# Metabolite changes from deleting citrate synthase (citZ) in a Staphylococcus aureus citB (aconitase) mutant

The citB gene encodes aconitase, so a citB transposon mutant of S. aureus Newman cannot convert citrate onward and accumulates it inside the cell. Deleting citZ, which encodes citrate synthase, in this background keeps the TCA cycle broken but prevents the citrate build-up. Comparing the double mutant with the citB single mutant therefore isolates the effects of high intracellular citrate, which the study proposes acts as a signal through the regulator CcpE. Both strains were grown 12 hours in tryptone soya broth and profiled by HILIC LC-MS in positive ion mode.

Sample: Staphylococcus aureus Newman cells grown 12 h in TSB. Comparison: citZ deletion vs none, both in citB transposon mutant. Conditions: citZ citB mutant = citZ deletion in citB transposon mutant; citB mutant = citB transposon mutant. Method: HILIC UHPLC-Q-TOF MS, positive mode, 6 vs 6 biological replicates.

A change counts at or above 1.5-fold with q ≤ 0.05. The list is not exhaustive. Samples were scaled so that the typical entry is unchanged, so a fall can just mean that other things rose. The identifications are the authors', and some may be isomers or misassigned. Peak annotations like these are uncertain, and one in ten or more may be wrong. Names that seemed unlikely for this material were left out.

Of 50 compounds tested, 14 were higher and 9 lower in “citZ citB mutant” than in “citB mutant”.

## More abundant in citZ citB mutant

| Molecule | Fold | Consistent replicates |
| --- | --- | --- |
| Tyr-Pro | 3.7x | 6/6 |
| Pyroglutamic acid | 3.4x | 6/6 |
| Ile-Pro | 3x | 6/6 |
| Val-Pro | 2.8x | 6/6 |
| Lys-Pro | 2.6x | 6/6 |
| Phe-Pro | 2.3x | 6/6 |
| Pro-Ala | 2.1x | 6/6 |
| Methionine | 2x | 6/6 |
| Acadesine | 1.9x | 6/6 |
| Pro-Val | 1.9x | 6/6 |
| Pro-Gln | 1.8x | 6/6 |
| Tyrosine | 1.8x | 6/6 |
| Adenosine | 1.7x | 6/6 |
| Pro-Glu | 1.6x | 6/6 |

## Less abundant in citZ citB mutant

| Name | Fold | Consistent replicates |
| --- | --- | --- |
| Citric acid | 16x | 6/6 |
| Phosphoserine | 6.2x | 6/6 |
| CDP | 4.1x | 6/6 |
| 3-Phosphoglyceric acid | 3.2x | 6/6 |
| NADP+ | 2.5x | 6/6 |
| GDP | 2.5x | 6/6 |
| ATP | 2.2x | 6/6 |
| Glutamic acid | 1.8x | 6/6 |
| Uracil | 1.7x | 6/6 |

Citric acid is about 16-fold lower in the double mutant, as expected when citrate synthase is removed. Several proline-containing dipeptides, pyroglutamic acid and methionine rise, while phosphoserine, 3-phosphoglyceric acid and nucleotides such as CDP, GDP and ATP fall. Both strains lack aconitase, so these differences point mainly to citrate levels rather than to an intact versus broken TCA cycle.